Serum metabolites of heat-stressed versus control dairy goats, negative-mode LC-MS

Dairy goats were exposed to heat stress or kept under normal conditions. Their serum was profiled by untargeted reversed-phase LC-MS in negative ion mode. Heat stress in ruminants lowers feed intake and alters gut and systemic metabolism.

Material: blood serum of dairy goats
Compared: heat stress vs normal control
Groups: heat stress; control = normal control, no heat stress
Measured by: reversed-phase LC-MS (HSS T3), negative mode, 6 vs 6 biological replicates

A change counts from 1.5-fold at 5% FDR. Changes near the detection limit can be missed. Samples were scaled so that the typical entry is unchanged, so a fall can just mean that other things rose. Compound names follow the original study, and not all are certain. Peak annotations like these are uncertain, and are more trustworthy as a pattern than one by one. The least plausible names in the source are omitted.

Of 52 compounds compared, 5 were higher and 3 lower in “heat stress” than in “control”.

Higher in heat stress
metabolite,fold
p-Cresol glucuronide,4.3×
Phenylacetylglutamine,3×
p-Cresol sulfate,2.2×
N-Acetylornithine,1.6×
3-Methylcrotonylglycine,1.6×

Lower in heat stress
compound,fold
cis-Aconitic acid,8.6×
Citric acid,5.4×
"9,10-DiHOME",2.4×

Microbially derived aromatic conjugates rise with heat stress: p-cresol glucuronide, p-cresol sulfate and phenylacetylglutamine. The citric acid cycle intermediates citric and cis-aconitic acid fall. Names come from untargeted library matching and should be treated as tentative.